# Metabolites in the mouse inner medullary collecting duct cell line mIMCD-3 profiled by GC-MS

mIMCD-3 is an established mouse cell line derived from the inner medullary collecting duct of the kidney, a segment that faces very high salt and urea concentrations. Untreated cells were extracted in cold methanol and their polar metabolites profiled by untargeted gas chromatography-mass spectrometry, with blank-plate signals subtracted.

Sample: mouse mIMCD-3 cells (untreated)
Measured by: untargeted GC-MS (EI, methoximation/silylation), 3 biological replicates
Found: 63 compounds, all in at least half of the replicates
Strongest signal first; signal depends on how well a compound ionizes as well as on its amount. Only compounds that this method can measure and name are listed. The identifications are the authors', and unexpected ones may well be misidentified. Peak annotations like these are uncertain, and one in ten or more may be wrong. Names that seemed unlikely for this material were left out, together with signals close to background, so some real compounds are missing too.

name	detected in
myo-Inositol	3/3
Lactic acid	3/3
Sorbitol	3/3
Glutamic acid	3/3
Alanine	3/3
Glycine	2/3
Threonine	3/3
Citric acid	3/3
Aspartic acid	3/3
Serine	3/3
Glycerol 1-phosphate	3/3
Succinic acid	2/3
Tyrosine	3/3
Proline	3/3
Malic acid	3/3
Aminomalonic acid	3/3
Cholesterol	3/3
Phenylalanine	3/3
AMP	3/3
UMP	3/3
Isoleucine	3/3
Valine	3/3
Glutamine	3/3
Taurine	3/3
beta-Alanine	3/3
Lysine	3/3
Glucose 6-phosphate	3/3
Spermidine	3/3
Cys-Gly	3/3
Tryptophan	3/3
Threitol	3/3
Gluconic acid	3/3
Methionine	3/3
trans-4-Hydroxyproline	3/3
GABA	3/3
Fumaric acid	3/3
3-Phosphoglyceric acid	3/3
Urea	2/3
Pyruvic acid	2/3
Ornithine	2/3
Pyrophosphate	3/3
5'-Methylthioadenosine	3/3
Putrescine	3/3
Cysteine	3/3
Desmosterol	3/3
Adenine	3/3
Threonic acid	2/3
Dihydroxyacetone phosphate	3/3
Asparagine	3/3
1-Methylnicotinamide	3/3
Creatinine	3/3
Ribose 5-phosphate	3/3
3-Hydroxybutyric acid	3/3
Pantothenic acid	3/3
6-Phosphogluconic acid	3/3
Glycosylglycerol	3/3
Ribose	3/3
Pyridoxine	2/3
Ketoleucine	3/3
Guanosine	2/3
Glycerol 2-phosphate	3/3
N-Acetylalanine	2/3
3-Methyl-2-oxobutanoic acid	2/3

Sorbitol ranks third, after myo-inositol and lactic acid; both sorbitol and myo-inositol are organic osmolytes that medullary kidney cells accumulate. Glutamate, alanine and glycine are the most prominent amino acids.